== Amino acids and biogenic amines across plasma, bone marrow plasma, cerebrospinal fluid and urine of rhesus macaques during Plasmodium knowlesi infection ==

Rhesus macaques were infected intravenously with Plasmodium knowlesi sporozoites and sampled repeatedly through acute primary infection. Plasma came from capillary ear-prick blood every other day and from venous blood at five scheduled time points; bone marrow aspirate plasma was taken at the same five points, and cerebrospinal fluid and urine were collected at necropsy on day 11 or 19. One animal received subcurative artemether during the primary parasitemia. Amino acids and biogenic amines were quantified with a targeted kit.

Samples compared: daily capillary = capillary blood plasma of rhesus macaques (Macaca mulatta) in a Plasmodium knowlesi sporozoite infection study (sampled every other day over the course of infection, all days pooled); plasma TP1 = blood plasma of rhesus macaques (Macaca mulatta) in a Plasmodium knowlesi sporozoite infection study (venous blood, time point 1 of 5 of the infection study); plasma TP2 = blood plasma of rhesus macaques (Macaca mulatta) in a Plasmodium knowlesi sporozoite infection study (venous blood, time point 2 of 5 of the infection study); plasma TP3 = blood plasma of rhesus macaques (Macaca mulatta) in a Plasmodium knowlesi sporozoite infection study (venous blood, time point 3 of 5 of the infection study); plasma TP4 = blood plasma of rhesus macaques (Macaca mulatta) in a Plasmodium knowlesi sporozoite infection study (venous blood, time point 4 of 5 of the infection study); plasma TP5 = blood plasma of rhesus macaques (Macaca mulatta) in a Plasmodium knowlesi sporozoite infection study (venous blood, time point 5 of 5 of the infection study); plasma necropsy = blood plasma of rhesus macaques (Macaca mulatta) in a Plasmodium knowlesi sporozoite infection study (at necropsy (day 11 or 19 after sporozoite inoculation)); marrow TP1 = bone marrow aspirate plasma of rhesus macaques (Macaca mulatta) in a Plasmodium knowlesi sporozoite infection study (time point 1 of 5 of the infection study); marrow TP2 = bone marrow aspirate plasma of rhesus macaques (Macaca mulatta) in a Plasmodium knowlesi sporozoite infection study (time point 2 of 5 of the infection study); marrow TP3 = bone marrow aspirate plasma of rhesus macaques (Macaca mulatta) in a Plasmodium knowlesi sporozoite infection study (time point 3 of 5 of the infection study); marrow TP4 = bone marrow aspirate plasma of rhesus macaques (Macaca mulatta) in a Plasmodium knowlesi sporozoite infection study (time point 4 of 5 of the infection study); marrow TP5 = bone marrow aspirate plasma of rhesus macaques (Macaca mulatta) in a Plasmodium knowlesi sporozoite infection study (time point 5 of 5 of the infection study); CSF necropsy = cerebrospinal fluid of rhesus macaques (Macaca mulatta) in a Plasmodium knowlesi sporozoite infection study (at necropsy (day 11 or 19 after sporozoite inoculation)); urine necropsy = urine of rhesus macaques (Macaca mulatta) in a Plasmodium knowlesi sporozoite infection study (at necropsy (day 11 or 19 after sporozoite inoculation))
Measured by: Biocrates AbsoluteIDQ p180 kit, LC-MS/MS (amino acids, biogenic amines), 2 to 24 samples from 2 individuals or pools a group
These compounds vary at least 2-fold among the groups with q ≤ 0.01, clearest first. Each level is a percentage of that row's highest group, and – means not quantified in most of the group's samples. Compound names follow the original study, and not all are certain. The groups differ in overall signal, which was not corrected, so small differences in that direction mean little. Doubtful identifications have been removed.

Compound	daily capillary	plasma TP1	plasma TP2	plasma TP3	plasma TP4	plasma TP5	plasma necropsy	marrow TP1	marrow TP2	marrow TP3	marrow TP4	marrow TP5	CSF necropsy	urine necropsy
Tryptophan	96	97	86	89	76	76	88	99	100	97	70	73	1	2
ADMA	3	3	2	3	3	2	3	4	3	4	3	3	<1	100
Proline	100	62	49	54	48	28	56	51	56	56	48	29	<1	5
Histidine	98	96	79	97	78	66	93	100	95	90	92	71	6	9
Methionine	28	19	16	17	20	7	27	19	20	19	18	9	1	100
Aspartic acid	25	5	5	7	4	4	8	22	11	14	27	12	<1	100
Citrulline	100	86	55	72	49	30	39	72	75	56	52	35	3	7
Methionine sulfoxide	6	3	2	2	2	<1	4	1	2	1	1	<1	<1	100
Spermidine	52	7	7	8	7	7	11	100	50	85	91	61	5	25
Valine	89	87	68	77	76	69	81	87	83	100	90	90	6	8
Leucine	62	75	53	65	63	64	100	46	47	44	50	50	8	6
Glutamic acid	87	35	30	45	33	41	46	96	62	78	100	74	4	28
Isoleucine	69	91	69	86	73	60	100	66	70	62	69	46	6	9
Dopamine	18	1	2	2	1	1	2	3	100	3	4	20	1	27
Ornithine	89	91	66	86	65	69	100	63	72	68	70	59	9	12
N-Acetylornithine	97	66	35	42	37	41	41	45	35	32	38	32	1	100

Urine carries the highest levels of ADMA, methionine, methionine sulfoxide, aspartate and N-acetylornithine, while tryptophan is barely detected in urine and cerebrospinal fluid; urine values are not corrected for dilution. Capillary plasma and bone marrow plasma show higher spermidine and glutamate than venous plasma, which may reflect release from blood or marrow cells during collection. Bone marrow aspirate contains peripheral blood, and the venous and marrow samples were drawn under ketamine anaesthesia. The 24 capillary samples are repeated draws from only two animals.